**Coevolved Saccharomyces cerevisiae isolate 4: spent-medium amino acids compared with the parental strain**

Riboflavin-auxotrophic yeast lacking RIB4 and RIB5 was co-evolved with Lactiplantibacillus plantarum through repeated transfers. Yeast isolates from the evolved communities were grown in monoculture. The amino acids in their culture supernatant were profiled by HILIC LC-MS and compared with the unevolved strain.

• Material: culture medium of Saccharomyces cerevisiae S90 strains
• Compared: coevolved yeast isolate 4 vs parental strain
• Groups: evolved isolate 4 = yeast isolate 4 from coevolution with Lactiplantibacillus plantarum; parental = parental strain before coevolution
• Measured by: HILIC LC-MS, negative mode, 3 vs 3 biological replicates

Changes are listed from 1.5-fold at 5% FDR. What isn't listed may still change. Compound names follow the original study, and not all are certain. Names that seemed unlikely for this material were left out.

Of 6 compounds compared, 1 was higher and 1 lower in “evolved isolate 4” than in “parental”.

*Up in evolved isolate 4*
• Glutamic acid: 2.9x, 3/3 agree

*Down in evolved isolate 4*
• Glutamine: 3.3x, 3/3 agree

Glutamate rises and glutamine falls in the supernatant of this isolate. The same direction and size of change appears in the other evolved yeast clones.